**Glycodeoxycholic acid 3-glucuronide**

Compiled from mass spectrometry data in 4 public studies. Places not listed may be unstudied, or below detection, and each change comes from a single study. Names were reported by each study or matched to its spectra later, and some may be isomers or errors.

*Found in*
  blood serum (Homo sapiens)	2 studies
  umbilical cord blood (Homo sapiens)	1 study
  blood plasma (Homo sapiens)	1 study